TG 20:2_34:3

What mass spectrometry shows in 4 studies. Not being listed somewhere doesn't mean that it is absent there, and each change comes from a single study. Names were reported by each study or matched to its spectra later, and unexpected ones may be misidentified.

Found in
blood serum (Homo sapiens) — 1 study
blood plasma (Homo sapiens) — 1 study
breast cancer cell lines (Homo sapiens) — 1 study
EO771 cells (Mus musculus) — 1 study

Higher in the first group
6 months after COVID-19 hospitalization vs healthy controls, in EDTA blood plasma of adults: 1.5-fold (n=28)
palmitoleic acid (5 µM, 2 days) vs DMSO, in mouse EO771 breast cancer cells: 15-fold (n=3)